## dTMP

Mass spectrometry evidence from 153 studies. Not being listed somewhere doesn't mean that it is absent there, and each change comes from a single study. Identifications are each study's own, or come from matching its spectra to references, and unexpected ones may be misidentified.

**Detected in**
* feces (Mus musculus); 12 studies
* cecal contents (Mus musculus); 4 studies
* liver (Mus musculus); 4 studies
* rumen fluid (Bos taurus); 3 studies
* cultured cells (Escherichia coli); 3 studies
* feces (Homo sapiens); 3 studies
* cultured cells (Staphylococcus aureus); 3 studies
* HEK293 cells (Homo sapiens); 2 studies
* HepG2 cells (Homo sapiens); 2 studies
* AGS cells (Homo sapiens); 2 studies
* intestinal contents (Larimichthys crocea); 2 studies
* intestinal contents (Mus musculus); 2 studies
* bone marrow-derived dendritic cells (Mus musculus); 2 studies
* heart (Mus musculus); 2 studies
* colon (Mus musculus); 2 studies
* colon contents (Mus musculus); 2 studies
* quadriceps muscle (Mus musculus); 2 studies
* cultured cells (Salmonella enterica); 2 studies
* cultured cells (Acidithiobacillus ferrooxidans); 1 study
* jejunal contents (Anas platyrhynchos); 1 study
* embryo (Anopheles gambiae); 1 study
* hindgut (Apis mellifera); 1 study
* coelomic fluid (Azumapecten farreri); 1 study
* whole larva (Bombyx mori); 1 study
* cultured cells (Candida glabrata); 1 study
* cultured cells (Comamonas testosteroni); 1 study
* visceral mass (Corbicula fluminea); 1 study
* CHO cells (Cricetulus griseus); 1 study
* larva (Danio rerio); 1 study
* liver (Eleutheronema tetradactylum); 1 study
* intestine (Eleutheronema tetradactylum); 1 study
* feces (Felis catus); 1 study
* mycelium (Fusarium oxysporum); 1 study
* cecal contents (Gallus gallus); 1 study
* trophozoites (Giardia duodenalis); 1 study
* trophozoites (Giardia duodenalis with Giardia lamblia virus); 1 study
* cultured cells (Helicobacter pylori); 1 study
* HONE-1 cells (Homo sapiens); 1 study
* T47D cells (Homo sapiens); 1 study
* HCCLM3 cells (Homo sapiens); 1 study
* NCI-H28 cells (Homo sapiens); 1 study
* HCT116 cells (Homo sapiens); 1 study
* H1792 cells (Homo sapiens); 1 study
* HK-2 cells (Homo sapiens); 1 study
* U2OS cells (Homo sapiens); 1 study
* A549 cells (Homo sapiens); 1 study
* THLE-2 cells (Homo sapiens); 1 study
* pluripotent stem cells (Homo sapiens); 1 study
* definitive endoderm (Homo sapiens); 1 study
* AGS cells (Homo sapiens with Helicobacter pylori with Latilactobacillus sakei); 1 study
* Ramos cells (Homo sapiens); 1 study
* PC-3M cells (Homo sapiens); 1 study
* Calu-3 cells (Homo sapiens); 1 study
* HEK293T cells (Homo sapiens); 1 study
* patient-derived xenograft tumor (Homo sapiens with Mus musculus); 1 study
* SCC13 cells (Homo sapiens); 1 study
* MCF-7 cells (Homo sapiens); 1 study
* MDA-MB-231 cells (Homo sapiens); 1 study
* NCI-H295R cells (Homo sapiens); 1 study
* small cell lung cancer cells (Homo sapiens); 1 study
* ascending aorta (Homo sapiens); 1 study
* OVCAR-8 cells (Homo sapiens); 1 study
* THP-1 cells (Homo sapiens); 1 study
* Panc 10.05 cells (Homo sapiens); 1 study
* ISE6 cells (Ixodes scapularis); 1 study
* ISE6 cells (Ixodes scapularis with Anaplasma phagocytophilum); 1 study
* ISE6 cells (Ixodes scapularis with Borrelia burgdorferi); 1 study
* ISE6 cells (Ixodes scapularis with Rickettsia buchneri); 1 study
* mycelium (Kitasatospora aureofaciens); 1 study
* cultured cells (Klebsiella pneumoniae); 1 study
* cultured cells (Komagataella phaffii); 1 study
* anterior insular cortex (Macaca fascicularis); 1 study
* parietal cortex (Macaca fascicularis); 1 study
* primary visual cortex (Macaca fascicularis); 1 study
* hemolymph (Macrobrachium rosenbergii); 1 study
* hippocampus (Mus musculus); 1 study
* feces (Mus musculus with Romboutsia ilealis); 1 study
* B16 cells (Mus musculus); 1 study
* tumor-associated macrophages (Mus musculus); 1 study
* femur (Mus musculus); 1 study
* heart left ventricle (Mus musculus); 1 study
* RAW264.7 cells (Mus musculus); 1 study
* jejunum (Mus musculus); 1 study
* MSIE cells (Mus musculus); 1 study
* gastrocnemius muscle (Mus musculus); 1 study
* intestine (Mus musculus); 1 study
* J2 macrophages (Mus musculus); 1 study
* J2 macrophages (Mus musculus with Cowpox virus); 1 study
* intestinal contents (Mus musculus with Escherichia coli); 1 study
* NIH-3T3 cells (Mus musculus); 1 study
* small intestinal content (Mus musculus); 1 study
* embryonic stem cells (Mus musculus); 1 study
* embryonic fibroblasts (Mus musculus); 1 study
* cerebral cortex (Mus musculus); 1 study
* bone marrow stromal cells (Mus musculus); 1 study
* cultured cells (Nostoc sp.); 1 study
* liver (Oncorhynchus mykiss); 1 study
* rumen contents (Ovis aries); 1 study
* gill (Penaeus vannamei); 1 study
* fruiting body (Pleurotus geesteranus); 1 study
* cultured cells (Prochlorococcus marinus); 1 study
* cultured cells (Pseudomonas aeruginosa); 1 study
* cultured cells (Pseudomonas protegens); 1 study
* cultured cells (Pseudomonas umsongensis); 1 study
* cecal content (Rattus norvegicus); 1 study
* kidney (Rattus norvegicus); 1 study
* CTX TNA2 cells (Rattus norvegicus); 1 study
* NRK-49F cells (Rattus norvegicus); 1 study
* feces (Rhinolophus ferrumequinum); 1 study
* cultured cells (Roseovarius nubinhibens); 1 study
* cultured cells (Saccharomyces cerevisiae); 1 study
* intestine (Seriola dumerili); 1 study
* liver (Silurus meridionalis); 1 study
* biofilm (Staphylococcus aureus); 1 study
* cultured cells (Streptococcus pneumoniae); 1 study
* cultured cells (Streptomyces clavuligerus); 1 study
* Sertoli cells (Sus scrofa); 1 study
* IPEC-J2 cells (Sus scrofa with Porcine epidemic diarrhea virus); 1 study
* IPEC-J2 cells (Sus scrofa with Rotavirus A); 1 study
* IPEC-J2 cells (Sus scrofa with Rotavirus A with Porcine epidemic diarrhea virus); 1 study
* cultured cells (Synechococcus sp.); 1 study
* feces (Trachemys scripta elegans); 1 study
* bloodstream form (Trypanosoma brucei); 1 study
* compost (microbial community with Agaricus bisporus); 1 study
* hindgut (microbial community with Bombus terrestris); 1 study

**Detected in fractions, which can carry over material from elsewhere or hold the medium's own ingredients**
* cultured cells, culture medium (Akkermansia muciniphila); 1 study
* cultured cells, extracellular vesicles (Alicyclobacillus acidoterrestris); 1 study
* cell suspension culture, soluble fraction (Arabidopsis thaliana); 1 study
* cultured cells, culture medium (Bacillus sp. HC-1); 1 study
* duodenum, mucus (Camelus bactrianus); 1 study
* jejunum, mucus (Camelus bactrianus); 1 study
* ileum, mucus (Camelus bactrianus); 1 study
* cultured cells, outer membrane vesicles (Escherichia coli); 1 study
* cultured cells, culture medium (Gordonia sp. HAEJ-1); 1 study
* cultured cells, culture medium (Lacticaseibacillus rhamnosus); 1 study
* cultured cells, outer membrane vesicles (Lactococcus lactis); 1 study
* cultured cells, culture medium (Leucobacter sp. HA-1 with Bacillus sp. HC-1); 1 study
* cultured cells, culture medium (Leucobacter sp. HA-1 with Gordonia sp. HAEJ-1); 1 study
* cultured cells, culture medium (Limosilactobacillus fermentum); 1 study

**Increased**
* HD871-1 (36 h) vs DMSO vehicle — axenic amastigotes of Leishmania mexicana — 4-fold (n=4)
* intestinal Muc2 knockout vs wild type, both with cerulein-induced acute pancreatitis — cecal contents of mice — 3.2-fold (n=5)
* Charles River (hyperparasitemia-susceptible) vs Jackson (resistant) vendor mice — cecal content of 7-week-old female C57BL/6 mice — 17-fold (n=6)
* Envigo (hyperparasitemia-susceptible) vs Jackson (resistant) vendor mice — cecal content of 7-week-old female C57BL/6 mice — 15-fold (n=6)
* pvdA deletion vs wild type, both grown with 2.0 mg/L cadmium — cells of Pseudomonas umsongensis strain CR14 — 2.9-fold (n=6)
* ASN2 deletion vs wild type — Candida glabrata cells cultured in DMEM for 3 h — 89-fold (n=6)
* non-absorbable antibiotics vs saline, both after total lung irradiation — feces of mice — 3.7-fold (n=6)
* preventive D-lactate-free probiotic vs none, both with DSS colitis — feces of adult C57BL/6J mice — 2.4-fold (n=10)
* therapeutic D-lactate-free probiotic vs none, both with DSS colitis — feces of adult C57BL/6J mice — 2.4-fold (n=10)
* bacterial colonization vs germ-free, at 9 weeks — feces of gnotobiotic C57BL/6J mice — 5.4-fold (n=4)
* bacteria plus yeast colonization vs germ-free, at 9 weeks — feces of gnotobiotic C57BL/6J mice — 11-fold (n=4)
* myocardial ischemia-reperfusion (infarct border zone) vs sham — left ventricular myocardium of male C57BL/6J mice — 1.6-fold (n=8)
* cowpox virus infection (MOI 0.5, 24 h) vs uninfected — immortalized mouse J2 macrophages — 1.8-fold (n=6)
* podophyllotoxin (20 mg/kg/day) vs control — kidney of Sprague-Dawley rats — 1.5-fold (n=7)

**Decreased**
* thoracic aortic aneurysm vs non-diseased aorta — surgically resected human ascending aorta tissue — 5.5-fold (n=21)
* DFMO vs untreated — mouse B16 melanoma cells — 2.8-fold (n=7)
* 1 mM L-asparagine vs unsupplemented, both ASN2 deletion — Candida glabrata cells cultured in DMEM for 3 h — 16-fold (n=6)
* spxB mutant vs wild type — Streptococcus pneumoniae D39 cells grown in chemically defined medium — 2.4-fold (n=6)
* spxB lctO double mutant vs wild type — Streptococcus pneumoniae D39 cells grown in chemically defined medium — 4.1-fold (n=6)
* tylosin-selected macrolide-resistant strain vs sensitive parent strain — Streptococcus suis ATCC 700794 cells grown in Todd-Hewitt broth to exponential phase — 1.9-fold (n=6)
* 22-24 h vs 4-6 h after laying, dsGFP control embryos — embryos laid by blood-fed Anopheles gambiae females — 4.3-fold (n=3)
* 36-38 h vs 4-6 h after laying, dsGFP control embryos — embryos laid by blood-fed Anopheles gambiae females — 7.2-fold (n=3)
* Pkm2 knockout (4-hydroxytamoxifen-induced Cre-ER) vs wild type — immortalized mouse embryonic fibroblasts (Pkm2 floxed, Cre-ER) — 1.8-fold (n=4)
* DSS-induced colitis vs untreated control — feces of adult C57BL/6J mice — 1.8-fold (n=8)
* antibiotic treatment vs untreated — feces of female C57BL/6J mice — quantified only in control (n=8)
* 3-bromopyruvate (2 h) vs water vehicle — human Hep-G2 hepatoblastoma cells — 1.7-fold (n=4)
* menadione (2 h) vs DMSO vehicle — human Hep-G2 hepatoblastoma cells — 1.8-fold (n=4)
* high vs low muscle elasticity, males — intestinal contents of seven-month-old male farmed large yellow croaker (Larimichthys crocea) — 27-fold (n=3)
* 2 mM butyrate (2 days) vs untreated — immortalized mouse small intestinal epithelial (MSIE) cells — 2.7-fold (n=4)
* oligomycin (1 µM overnight) vs untreated, BCR knockout — human Ramos Burkitt lymphoma cells — 1.6-fold (n=4)